Root metabolites of GIGANTEA-silenced hybrid aspen under prolonged 300 mM mannitol versus water

Hybrid aspen (Populus tremula × P. tremuloides) of RNAi line gi-13 were used. In this line both GIGANTEA genes, which encode an evening-phased clock-associated protein, are knocked down. The plants were watered with mannitol raised stepwise to 300 mM and then held at that level for several more days, while controls received water. Roots were harvested eight hours after dawn. Mannitol acts as a non-ionic osmotic stressor that mimics the water-deficit component of salt stress.

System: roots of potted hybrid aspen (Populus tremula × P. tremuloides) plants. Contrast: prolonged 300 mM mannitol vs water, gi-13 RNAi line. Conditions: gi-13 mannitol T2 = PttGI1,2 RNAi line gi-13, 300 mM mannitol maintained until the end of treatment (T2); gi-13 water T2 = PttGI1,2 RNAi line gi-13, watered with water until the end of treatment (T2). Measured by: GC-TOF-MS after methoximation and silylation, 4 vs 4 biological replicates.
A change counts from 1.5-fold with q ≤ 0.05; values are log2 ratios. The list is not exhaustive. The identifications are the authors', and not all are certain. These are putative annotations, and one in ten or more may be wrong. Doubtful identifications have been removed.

Of 57 compounds compared, 1 was higher and 1 lower in “gi-13 mannitol T2” than in “gi-13 water T2”.

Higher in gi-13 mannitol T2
* Mannitol: +4.7, 4/4 agree

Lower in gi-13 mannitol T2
* Cysteine: -2.2, 4/4 agree

Mannitol, the osmoticum supplied in the watering solution, dominates the difference and may partly reflect compound held on or around the roots. Cysteine falls under prolonged osmotic stress.